Soyasaponin II

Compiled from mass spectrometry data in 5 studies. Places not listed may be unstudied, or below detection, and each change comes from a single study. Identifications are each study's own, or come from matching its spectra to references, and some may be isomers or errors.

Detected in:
- root (Glycine max) [1 study]
- seed (Glycine max) [1 study]
- leaf (Lathyrus pratensis) [1 study]
- fine root (Lathyrus pratensis) [1 study]
- leaf (Lotus corniculatus) [1 study]
- fine root (Lotus corniculatus) [1 study]
- seed (Medicago truncatula) [1 study]
- leaf (Medicago x varia) [1 study]
- fine root (Medicago x varia) [1 study]
- cecal contents (Mus musculus) [1 study]
- soil (microbial community with Glycine max) [1 study]